**4-Ethylphenol**

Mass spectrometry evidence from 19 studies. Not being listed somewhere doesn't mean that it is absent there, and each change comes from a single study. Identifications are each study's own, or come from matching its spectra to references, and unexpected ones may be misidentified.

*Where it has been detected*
- feces (Homo sapiens)	4 studies
- feces (Mus musculus)	3 studies
- rumen fluid (Bos taurus)	2 studies
- rumen fluid (Bos grunniens)	1 study
- blood plasma (Bos taurus)	1 study
- blood serum (Bos taurus)	1 study
- feces (Cervus elaphus)	1 study
- cecal contents (Gallus gallus)	1 study
- colonic contents (Mus musculus)	1 study
- blood plasma (Ovis aries)	1 study
- rumen fluid (Ovis aries)	1 study
- cecal contents (Rattus norvegicus)	1 study
- compost (microbial community)	1 study

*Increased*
- wild vs captive red deer [feces of Gansu red deer (Cervus elaphus kansuensis)]: 2.9-fold (n=6)